Title: PE O-42:5

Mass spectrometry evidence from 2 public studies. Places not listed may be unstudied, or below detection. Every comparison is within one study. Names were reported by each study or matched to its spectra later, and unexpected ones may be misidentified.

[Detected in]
• esophageal squamous cell carcinoma cells (Homo sapiens)  1 study
• ovary (Mytilus edulis)  1 study
• testis (Mytilus edulis)  1 study